Kaempferol 3-O-rutinoside

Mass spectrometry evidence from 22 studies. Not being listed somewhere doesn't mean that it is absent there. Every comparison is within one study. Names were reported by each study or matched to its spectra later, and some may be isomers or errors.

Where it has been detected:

fruit (Solanum lycopersicum) [2 studies]
leaf (Ageratum conyzoides) [1 study]
leaf (Aldama arenaria) [1 study]
leaf (Arctium lappa) [1 study]
leaf (Arnica montana) [1 study]
leaf (Baccharis organensis) [1 study]
leaf (Bromus erectus) [1 study]
leaf (Calea cuneifolia) [1 study]
tea infusion (Camellia sinensis) [1 study]
seed (Chenopodium quinoa) [1 study]
leaf (Chuquiraga spinosa) [1 study]
flower (Dendrobium officinale) [1 study]
fruit (Fragaria x ananassa) [1 study]
leaf (Glycine max) [1 study]
stem (Glycine max) [1 study]
leaf (Hemerocallis citrina) [1 study]
flower (Hemerocallis citrina) [1 study]
leaf (Kandelia obovata) [1 study]
leaf (Knautia arvensis) [1 study]
fine root (Knautia arvensis) [1 study]
bud (Lycium barbarum) [1 study]
leaf (Nicotiana benthamiana) [1 study]
leaf (Nicotiana tabacum) [1 study]
leaf (Osmanthus fragrans) [1 study]
leaf (Prunella vulgaris) [1 study]
root (Prunus mume with Prunus persica) [1 study]
berry (Ribes nigrum) [1 study]
leaf (Solanum lycopersicum) [1 study]
tuber (Solanum tuberosum) [1 study]
shoot (Solanum tuberosum) [1 study]
leaf (Vernonanthura beyrichii) [1 study]

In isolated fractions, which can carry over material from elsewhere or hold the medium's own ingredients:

flower, culture medium (Dendrobium officinale) [1 study]

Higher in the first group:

landrace Peking vs cultivar Enrei — first trifoliate leaf of soybean plants at V3 stage — 3.7-fold (n=3)

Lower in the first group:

white vs full red stage, FaCMT3 mutant fruit — fruit of cultivated strawberry (Fragaria x ananassa 'Benihoppe') — 2.4-fold (n=6)
Prunus mume rootstock vs Prunus persica rootstock — root graft interface of Prunus mume 'Longyan' grafted plants — 66-fold (n=6)
high-protein low-oil substitution line vs Suinong14 — seeds of Glycine max at early maturity (70 days) — 13-fold (n=5)

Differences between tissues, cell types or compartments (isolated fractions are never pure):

flowers vs roots — freeze-dried tissue of field-grown Hemerocallis citrina cv. Datonghuanghua plants — quantified only in flowers (n=3, technical repeats)
flowers vs leaves — freeze-dried tissue of field-grown Hemerocallis citrina cv. Datonghuanghua plants — 18-fold higher (n=3, technical repeats)
leaves vs roots — freeze-dried tissue of field-grown Hemerocallis citrina cv. Datonghuanghua plants — quantified only in leaves (n=3, technical repeats)
leaf vs fine root — Bromus erectus — 24-fold higher (n=21)
leaf vs fine root — Knautia arvensis — 11-fold lower (n=24)
leaf vs fine root — Medicago x varia — 4.1-fold lower (n=20)
leaf vs fine root — Vicia cracca — 14-fold higher (n=30)
root tip vs leaf, control plants — Solanum lycopersicum — 46-fold lower (n=6)
stems vs roots — freeze-dried tissue of field-grown Hemerocallis citrina cv. Datonghuanghua plants — quantified only in stems (n=3, technical repeats)